# Plasma metabolites across healthy donors, benign liver lesions and hepatocellular carcinoma (negative-mode HILIC LC-MS)

Plasma from healthy donors, patients with benign liver lesions and patients with histologically confirmed hepatocellular carcinoma (HCC) was profiled by untargeted negative-mode HILIC Orbitrap mass spectrometry. HCC often arises in a cirrhotic liver, and the study links altered plasma bile acids to cirrhosis.

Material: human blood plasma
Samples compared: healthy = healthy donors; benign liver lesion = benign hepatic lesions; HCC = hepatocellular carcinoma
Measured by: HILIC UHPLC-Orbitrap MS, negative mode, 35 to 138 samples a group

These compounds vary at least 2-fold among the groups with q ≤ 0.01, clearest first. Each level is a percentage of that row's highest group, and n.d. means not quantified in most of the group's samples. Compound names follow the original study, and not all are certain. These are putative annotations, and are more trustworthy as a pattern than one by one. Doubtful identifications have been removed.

Taurodeoxycholic acid | healthy = 12, benign liver lesion = 28, HCC = 100
Indoxyl sulfate | healthy = 23, benign liver lesion = 86, HCC = 100
Theophylline | healthy = 100, benign liver lesion = 25, HCC = 17
EPA | healthy = 100, benign liver lesion = 65, HCC = 45
Dehydroepiandrosterone sulfate | healthy = 100, benign liver lesion = 60, HCC = 50

Taurodeoxycholic acid rises stepwise from healthy donors through benign lesions to HCC, which fits impaired hepatic bile acid clearance. EPA and dehydroepiandrosterone sulfate are highest in healthy donors. Theophylline, a caffeine metabolite, and the omega-3 fatty acid EPA depend on diet, and patient and donor groups may also differ in age, sex and liver disease background.